TG 20:3_36:4

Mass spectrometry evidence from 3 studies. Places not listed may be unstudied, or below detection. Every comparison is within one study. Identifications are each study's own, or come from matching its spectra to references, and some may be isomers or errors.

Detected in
- blood serum (Homo sapiens) | 1 study
- blood plasma (Homo sapiens) | 1 study
- breast cancer cell lines (Homo sapiens) | 1 study